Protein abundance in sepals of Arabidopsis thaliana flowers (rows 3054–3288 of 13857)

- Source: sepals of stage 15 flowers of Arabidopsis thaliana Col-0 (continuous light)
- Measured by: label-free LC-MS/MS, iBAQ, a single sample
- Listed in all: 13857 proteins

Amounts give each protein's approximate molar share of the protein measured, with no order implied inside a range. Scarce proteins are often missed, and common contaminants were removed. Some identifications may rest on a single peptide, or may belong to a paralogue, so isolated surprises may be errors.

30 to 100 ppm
ABC transporter B family member 25, mitochondrial (ABCB25); ABC transporter F family member 3 (ABCF3); Acyl-CoA-binding domain-containing protein 1 (ACBP1); Protein argonaute 1 (AGO1); Alanine aminotransferase 2, mitochondrial (ALAAT2); RNA demethylase ALKBH10B (ALKBH10B); Allantoinase (ALN); Acyl-acyl carrier protein thioesterase ATL3, chloroplastic (ALT3); Apyrase 2 (APY2).
(thale cress) hypothetical protein (At1g04290); Putative BPI/LBP family protein At1g04970 (At1g04970); Ubiquitin-like modifier-activating enzyme 5 (At1g05350); Thioredoxin-like 4, chloroplastic (At1g07700); Glucan endo-1,3-beta-glucosidase 1 (At1g11820); E3 ubiquitin-protein ligase RNF170 (At1g22510); S-protein homolog (At1g28306); SIT4 phosphatase-associated family protein (At1g30470); At1g32160/F3C3_6 (At1g32160).
Uncharacterized protein (At1g33810); AT1G48860; NAD-dependent epimerase/dehydratase domain-containing protein (At1g51410); AP-1 complex subunit gamma-2 (At1g60070); Probable transcription factor At1g61730 (At1g61730); Molybdate-anion transporter (At1g64650); At1g64850/F13O11_15 (At1g64850); Uncharacterized protein (At1g70650); TonB-dependent heme receptor A (At1g72020).
strictosidine synthase (At1g74010); Sugar transporter ERD6-like 6 (At1g75220); Uncharacterized methyltransferase At1g78140, chloroplastic (At1g78140); Trafficking protein particle complex subunit 2 (At1g80500); Pyridoxamine 5'-phosphate oxidase family protein (At2g04690); Uncharacterized protein At2g07360 (At2g07360); At2g16940 (At2g16940); Protein phosphatase 2C and cyclic nucleotide-binding/kinase domain-containing protein (At2g20050/At2g20040); Tropinone reductase homolog At2g29320 (At2g29320).
Uncharacterized protein At2g30720 (At2g30720); Disease resistance family protein / LRR family protein (At2g34930); Thioredoxin-like protein AAED1, chloroplastic (At2g37240); AT2G40316; CTEXP (At2g40730); Uncharacterized methyltransferase At2g41040, chloroplastic (At2g41040); Uncharacterized protein (At2g42310); Desiccation-related protein At2g46140 (At2g46140); Exopolygalacturonase clone GBGA483 (At3g07850).
AT3G09980; (thale cress) hypothetical protein (At3g12345); Clavaminate synthase-like protein At3g21360 (At3g21360); Dynein beta chain, ciliary protein (At3g21400); Uncharacterized protein At3g23450 (At3g23450); AT3G24200; Uncharacterized CRM domain-containing protein At3g25440, chloroplastic (At3g25440); GDSL esterase/lipase At3g48460 (At3g48460); Clathrin light chain 3 (At3g51890).
2,3-bisphosphoglycerate-independent phosphoglycerate mutase (At3g53470); (thale cress) hypothetical protein (At3g53980); Lipoyl-binding domain-containing protein (At3g56130); AT3G56430; Importin beta-like SAD2 homolog (At3g59020); Uncharacterized protein At4g13550 (At4g13550); Probable methyltransferase PMT14 (At4g18030); Excitatory amino acid transporter (At4g20150); AT4G20760.
Spliceosome associated protein-like (At4g21660); GDSL esterase/lipase At4g26790 (At4g26790); Aspartate--tRNA ligase 1, cytoplasmic (At4g26870); Probable protein phosphatase 2C 58 (At4g28400); Probable diphthine methyl ester synthase (At4g31790); At4g33625 (At4g33625); Cytochrome P450 like protein (At4g37330); Glycerol kinase (At4g38225); Ubiquitin fusion degradation UFD1 family protein (At4g38930).
FAD synthase (At5g03430); aspartyl aminopeptidase (At5g04710); Octicosapeptide/Phox/Bem1p family protein (At5g09620); (thale cress) hypothetical protein (At5g11280); FAD-binding domain-containing protein (At5g11330); Translation machinery-associated protein 22 (At5g11900); AT5G16550; Uncharacterized protein (At5g19050); Zn-dependent exopeptidases superfamily protein (At5g20660).
AT5G42070; (thale cress) hypothetical protein (At5g42770); GDSL esterase/lipase At5g45960 (At5g45960); Putative MO25-like protein At5g47540 (At5g47540); HotDog ACOT-type domain-containing protein (At5g48370); AT5G54870; AT5G57460 protein (At5g57460); Signal recognition particle subunit SRP68 (At5g61970); AT5G62360.
ATARFC1; Embryo-specific protein ATS3B (ATS3B); Amino acid transporter AVT3A (AVT3A); Branched-chain-amino-acid aminotransferase 5, chloroplastic (BCAT5); Beta-adaptin-like protein A (BETAA-AD); Beta-galactosidase 12 (BGAL12); Serine/threonine-protein kinase BSK2 (BSK2); Serine/threonine-protein phosphatase BSL2 (BSL2); Cullin-associated NEDD8-dissociated protein 1 (CAND1).
Protein C2-DOMAIN ABA-RELATED 10 (CAR10); Probable pectin methylesterase CGR3 (CGR3); Probable calcium-binding protein CML14 (CML14); Cytochrome c oxidase subunit 1 (COX1); Cleavage and polyadenylation specificity factor subunit 3-I (CPSF73-I); Protein CHLORORESPIRATORY REDUCTION 41, chloroplastic (CRR41); Prolycopene isomerase, chloroplastic (CRTISO); COP9 signalosome complex subunit 4 (CSN4); Cold shock protein 1 (CSP1).
Amine oxidase [copper-containing] zeta, peroxisomal (CuAOzeta); Protein CURVATURE THYLAKOID 1D, chloroplastic (CURT1D); Probable carboxylesterase 13 (CXE13); Peptidyl-prolyl cis-trans isomerase CYP18-1 (CYP18-1); Cytochrome P450 71B28 (CYP71B28); DEK domain-containing chromatin-associated protein 4 (DEK4); Bifunctional cystathionine gamma-lyase/cysteine synthase (DES1); Diacylglycerol O-acyltransferase 3 (DGAT3); Diacylglycerol kinase 5 (DGK5).
Chaperone protein dnaJ A6, chloroplastic (DJA6); Dynamin-related protein 3A (DRP3A); Eukaryotic translation initiation factor 4B2 (EIF4B2); Eukaryotic translation initiation factor 4E-1 (EIF4E1); Early nodulin-like protein 1 (ENODL1); Protein EARLY RESPONSIVE TO DEHYDRATION 15 (ERD15); Ferredoxin C 1, chloroplastic (FDC1); 6-phosphofructo-2-kinase/fructose-2,6-bisphosphatase (FKFBP); Folylpolyglutamate synthase (FPGS1).
Superoxide dismutase [Fe] 3, chloroplastic (FSD3); ATP-dependent zinc metalloprotease FTSH 3, mitochondrial (FTSH3); Glycerol-3-phosphate 2-O-acyltransferase 4 (GPAT4); Histone acetyltransferase type B catalytic subunit (HAG2); Protein HLB1 (HLB1); Heat shock 70 kDa protein 4 (HSP70-4); Peroxisomal isocitrate dehydrogenase [NADP] (ICDH); Importin subunit alpha-4 (IMPA4); Alkaline/neutral invertase E, chloroplastic (INVE).
Inositol polyphosphate multikinase beta (IPK2b); Isopentenyl-diphosphate Delta-isomerase II, chloroplastic (IPP2); Inositol 1,3,4-trisphosphate 5/6-kinase 4 (ITPK4); Probable esterase KAI2 (KAI2); LRS1; Sm-like protein LSM7 (LSM7); Sm-like protein LSM8 (LSM8); Thiol-disulfide oxidoreductase LTO1 (LTO1); Protein MEI2-like 5 (ML5).
Mitogen-activated protein kinase 8 (MPK8); Peptide methionine sulfoxide reductase B3 (MSRB3); Monosaccharide-sensing protein 2 (MSSP2); Nicotinate phosphoribosyltransferase 1 (NAPRT1); Nitrate reductase [NADH] 1 (NIA1); Deaminated glutathione amidase, chloroplastic/cytosolic (NLP2); DNA-directed RNA polymerases II and IV subunit 5A (NRPB5A); DNA-directed RNA polymerases II, IV and V subunit 9B (NRPB9B); Nuclear transport factor 2 (NTF2).
Nucleolin 1 (NUCL1); Nudix hydrolase 14, chloroplastic (NUDT14); Nudix hydrolase 19, chloroplastic (NUDT19); Nuclear pore complex protein NUP50A (NUP50A); Outer envelope protein 80, chloroplastic (OEP80); 12-oxophytodienoate reductase 2 (OPR2); Glutamate--tRNA ligase, chloroplastic/mitochondrial (OVA3); DnaJ protein P58IPK homolog (P58IPK); Polyadenylate-binding protein 1 (PABN1).
Polyadenylate-binding protein 2 (PABN2); Purple acid phosphatase 17 (PAP17); Probable inactive purple acid phosphatase 29 (PAP29); Phosphoenolpyruvate carboxykinase (ATP) 2 (PCK2); PLASMODESMATA CALLOSE-BINDING PROTEIN 3 (PDCB3); Peptide deformylase 1B, chloroplastic/mitochondrial (PDF1B); Pyruvate dehydrogenase E1 component subunit beta-2, chloroplastic (PDH-E1 BETA); Protein disulfide-isomerase 5-1 (PDIL5-1); Sister chromatid cohesion protein PDS5 homolog A (PDS5A).
Peroxidase 23 (PER23); Peroxisome biogenesis protein 7 (PEX7); Plastoglobule-localized metallopeptidase 48, chloroplastic (PGM48); Inorganic phosphate transporter 2-1, chloroplastic (PHT2-1); Probable pectinesterase/pectinesterase inhibitor 16 (PME16); Probable pectinesterase 49 (PME49); Serine/threonine protein phosphatase 2A 55 kDa regulatory subunit B alpha isoform (PP2AB1); PRA1 family protein B4 (PRA1B4); Protein pleiotropic regulatory locus 1 (PRL1).
Proline-rich protein 4 (PRP4); Ribose-phosphate pyrophosphokinase 5, chloroplastic (PRS5); Protein PHOTOSYSTEM I ASSEMBLY 2, chloroplastic (PSA2); Phosphoserine aminotransferase 2, chloroplastic (PSAT2); Probable ubiquitin conjugation factor E4 (PUB1); Pseudouridine-5'-phosphate glycosidase (PUMY); Vesicle-associated protein 1-3 (PVA13); Ras-related protein RABA2a (RABA2A); Ras-related protein RABG2 (RABG2).
Ras-related protein RABG3c (RABG3C); Protein RETICULATA-RELATED 3, chloroplastic (RER3); Replication factor C subunit 3 (RFC3); Ferredoxin--NADP reductase, root isozyme 2, chloroplastic (RFNR2); Trifunctional UDP-glucose 4,6-dehydratase/UDP-4-keto-6-deoxy-D-glucose 3,5-epimerase/UDP-4-keto-L-rhamnose-reductase RHM3 (RHM3); Ribonuclease 3 (RNS3); Probable ribose-5-phosphate isomerase 1 (RPI1); Large ribosomal subunit protein uL13w (RPL13AD); Large ribosomal subunit protein uL22z (RPL17A).
Large ribosomal subunit protein eL24z (RPL24A); Large ribosomal subunit protein bL28c (RPL28); 26S proteasome regulatory subunit RPN13 (RPN13); Large ribosomal subunit protein P3z (RPP3A); Small ribosomal subunit protein uS14z/uS14y/uS14x (RPS29A); Serine/arginine-rich splicing factor SC35 (SC35); Serine carboxypeptidase-like 50 (SCPL50); Succinate dehydrogenase [ubiquinone] iron-sulfur subunit 2, mitochondrial (SDH2-2); Short-chain dehydrogenase/reductase 2b (SDR2b).
Serrate RNA effector molecule (SE); Exocyst complex component SEC15B (SEC15B); Exocyst complex component SEC6 (SEC6); Squamosa promoter-binding-like protein 3 (SPL3); Squalene synthase 1 (SQS1); Signal recognition particle subunit SRP54 3 (SRP-54C); Signal recognition particle 19 kDa protein (SRP19); Asparagine--tRNA ligase, cytoplasmic 3 (SYNC3); TPR repeat-containing thioredoxin TDX (TDX).
Eukaryotic translation initiation factor 3 subunit D (TIF3D1); Mitochondrial import inner membrane translocase subunit TIM10 (TIM10); Mitochondrial import inner membrane translocase subunit TIM23-2 (TIM23-2); TOM1-like protein 2 (TOL2); Mitochondrial import receptor subunit TOM5 homolog (TOM5); Uric acid degradation bifunctional protein TTL (TTL); Splicing factor U2af large subunit A (U2AF65A); Ubiquitin-conjugating enzyme E2 27 (UBC27); Sterol 3-beta-glucosyltransferase UGT80A2 (UGT80A2).
Flavonol 3-O-glucosyltransferase UGT89B1 (UGT89B1); UNE15; Uridine nucleosidase 1 (URH1); Protein VAC14 homolog (VAC14); Enhancer of mRNA-decapping protein 4 (VCS); V-type proton ATPase subunit E2 (VHA-E2); Inositol hexakisphosphate and diphosphoinositol-pentakisphosphate kinase VIP2 (VIP2); Myosin-17 (XI-K); Probable metal-nicotianamine transporter YSL6 (YSL6).
Zinc finger CCCH domain-containing protein 33 (ZFN1).